Polar metabolites in feces of PBS-gavaged control mice (HILIC, negative ion mode)

Feces were collected from mice given phosphate-buffered saline by oral gavage. These mice are the control group in a study of whether gavage with the fungus Rhizopus microsporus var. rhizopodiformis promotes fatty liver. Extracts were analysed by hydrophilic interaction chromatography with mass spectrometry in negative ion mode, which favours acids such as bile acids, fatty acids and sulfated compounds.

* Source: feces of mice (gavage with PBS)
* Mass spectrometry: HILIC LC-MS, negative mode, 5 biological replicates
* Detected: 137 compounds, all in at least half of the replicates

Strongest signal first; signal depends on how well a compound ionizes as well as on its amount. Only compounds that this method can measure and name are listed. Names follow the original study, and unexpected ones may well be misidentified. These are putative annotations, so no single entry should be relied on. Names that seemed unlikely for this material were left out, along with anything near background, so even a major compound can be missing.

* Ketoleucine
* p-Cresol sulfate
* Palmitic acid
* Indoxyl sulfate
* 7-Ketolithocholic acid
* beta-Muricholic acid
* Arachidonic acid
* 3-Methyl-2-oxobutanoic acid
* Uracil
* Deoxycholic acid
* Stearic acid
* Pyruvic acid
* Taurodeoxycholic acid
* FA 20:1
* Isovaleric acid
* Allantoin
* Pentadecanoic acid
* Palmitoleic acid
* Isovalerylglycine
* Val-Ile
* FA 22:6
* Pantothenic acid
* Tauro-beta-muricholic acid
* 7-Ketodeoxycholic acid
* Myristic acid
* Leu-Leu
* Thymine
* beta-Alanine
* Deoxyuridine
* Butyric acid
* FA 20:2
* Lactic acid
* Hydroxyisocaproic acid
* Tyr-His
* Thymidine
* 2-Hydroxy-3-methylbutyric acid
* 2-Oxo-4-methylthiobutanoic acid
* Dehydrolithocholic acid
* Docosapentaenoic acid
* Pyroglutamic acid
* N-Acetylgalactosamine
* Xanthosine
* 5-Methyluridine
* N-Acetylmethionine
* Lithocholic acid 3-sulfate
* 4-Acetamidobutanoic acid
* alpha-Linolenic acid
* 2-Oxobutanoic acid
* Desaminotyrosine
* Phenyllactic acid
* 4-Hydroxyphenylacetic acid
* Benzoic acid
* Propionic acid
* Orotic acid
* Glyceric acid
* Hydroxyphenyllactic acid
* Phenol sulfate
* Pseudouridine
* Leu-Phe
* Phenylacetic acid
* 13-HODE
* Gly-Ile
* N-Acetylmuramic acid
* Thr-Leu
* EPA
* N-Acetylglutamic acid
* 2-Oxoglutaric acid
* Caproic acid
* N-Acetylneuraminic acid
* Pro-Leu
* N-Acetylaspartic acid
* Hippuric acid
* 3-Hydroxy-3-methylglutaric acid
* Glycine
* Azelaic acid
* 1-Methylxanthine
* Ala-Ile
* Glu-Leu
* Ser-Ala
* Ala-Val
* Tyr-Leu
* Malic acid
* Thr-Phe
* Phosphate
* Taurolithocholic acid
* Val-Ser
* Glycolic acid
* Fructose
* myo-Inositol
* Stercobilin
* Oxalic acid
* 2-Hydroxyglutaric acid
* Glucuronic acid
* Sebacic acid
* Asparagine
* Val-Met
* Gly-Val
* Threonic acid
* Uric acid
* Maltotriose
* Acetylglycine
* Malonic acid
* Gly-Phe
* 5-Hydroxyindoleacetic acid
* Glutaric acid
* Pimelic acid
* Val-Asp
* Val-Ala
* Thr-Ala
* Ala-Gly
* Pro-Ala
* 2-Oxoadipic acid
* Pantoic acid
* Leu-Lys
* Ser-Glu
* Ala-Ala
* cis-Aconitic acid
* Val-Lys
* gamma-Glu-Phe
* Ala-Glu
* Fumaric acid
* Trp-Gln
* Pro-Gln
* Ala-Asp
* 2-Aminoadipic acid
* Ala-Lys
* Lys-Gln
* Gly-Ser
* Met-Glu
* Lys-Pro
* Gly-Pro
* Lys-Asn
* Ser-Ser
* gamma-Glu-Glu
* Carbamoylaspartic acid
* Lys-Asp
* Ser-Asp

The list shows a gut profile. Bile acids typical of mice, including beta-muricholic, 7-ketolithocholic and deoxycholic acids, rank near the top, alongside microbial products such as p-cresol sulfate, indoxyl sulfate, short-chain fatty acids and branched-chain keto acids. Many dipeptides are detected, as expected from digestion and bacterial proteolysis in the gut.